== Fecal bile acids and fatty acids in human infants at 12 months compared with 6 months ==

Stool from the same vaginally born infants, at increased risk of allergy but not developing it, was compared at 12 and at 6 months of age. This is the period in which complementary foods become a larger part of the diet and many infants stop breastfeeding. A targeted LC-MS assay measured bile acids and long-chain fatty acids. Ursodeoxycholic acid is largely formed by gut bacteria that convert chenodeoxycholic acid.

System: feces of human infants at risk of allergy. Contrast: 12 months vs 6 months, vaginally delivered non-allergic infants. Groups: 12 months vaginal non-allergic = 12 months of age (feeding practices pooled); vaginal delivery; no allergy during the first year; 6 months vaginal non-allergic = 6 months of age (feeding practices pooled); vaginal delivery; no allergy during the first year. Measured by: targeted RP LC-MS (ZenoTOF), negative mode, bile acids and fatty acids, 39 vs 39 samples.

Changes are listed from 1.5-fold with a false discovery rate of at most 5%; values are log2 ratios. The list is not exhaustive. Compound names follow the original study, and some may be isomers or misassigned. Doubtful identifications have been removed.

Of 36 compounds compared, 4 were higher and 2 lower in “12 months vaginal non-allergic” than in “6 months vaginal non-allergic”.

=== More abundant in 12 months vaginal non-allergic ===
Molecule	Log2 fold change	Same direction in	q
Ursodeoxycholic acid	+3.5	34/39	0.002
Isoursodeoxycholic acid	+2.8	30/37	0.04
Isodeoxycholic acid	+2.8	37/39	0.003
Glycoursodeoxycholic acid	+1.9	33/39	0.03

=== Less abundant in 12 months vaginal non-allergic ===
Compound	Log2 fold change	Same direction in	q
Docosahexaenoic acid	-1.7	36/39	0.008
Arachidonic acid	-1.3	32/39	0.02

Ursodeoxycholic, isoursodeoxycholic and isodeoxycholic acid, together with glycoursodeoxycholic acid, rise steeply, pointing to maturing bacterial bile acid metabolism. Docosahexaenoic and arachidonic acid, both abundant in breast milk, fall as breast milk intake declines.